== Metabolites in cultured primary human hepatocytes under DMSO solvent control (positive ion mode) ==

Cryopreserved primary human hepatocytes from a single donor, whose liver had a hepatocellular adenoma, were plated and kept for 24 h in medium containing 0.1% DMSO. This was the solvent control for tests of the mitochondrial complex I inhibitor tebufenpyrad. Washed cells were lysed and analysed by untargeted LC-MS in positive ion mode.

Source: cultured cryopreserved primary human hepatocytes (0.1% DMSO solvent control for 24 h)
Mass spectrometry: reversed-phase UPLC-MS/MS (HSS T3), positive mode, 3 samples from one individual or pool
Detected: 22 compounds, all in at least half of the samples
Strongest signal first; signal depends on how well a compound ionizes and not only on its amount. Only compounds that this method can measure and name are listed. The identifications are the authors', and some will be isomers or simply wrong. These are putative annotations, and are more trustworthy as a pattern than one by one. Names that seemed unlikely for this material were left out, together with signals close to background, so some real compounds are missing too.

1. 3-Aminoisobutyric acid
2. Sorbitol
3. Creatine
4. Glycerophosphocholine
5. Proline
6. LPC 16:0
7. Carnitine
8. MG 18:1
9. LPE 20:4 (tentative)
10. Glycochenodeoxycholic acid
11. Glutamic acid
12. CAR 2:0
13. Nicotinamide
14. Tiglylcarnitine
15. Hypoxanthine
16. CAR 10:1
17. LPE 16:0
18. LPC 18:2
19. Tyr-Leu
20. LPE 18:2 (tentative)
21. LPC 18:1
22. CAR 14:0

Alongside 3-aminoisobutyrate, sorbitol and creatine, the list contains many hepatocyte-typical lipid metabolites, including free carnitine, acylcarnitines and lysophosphatidylcholines. Glycochenodeoxycholic acid, a conjugated bile acid made by hepatocytes, is also detected. All cells derive from one donor.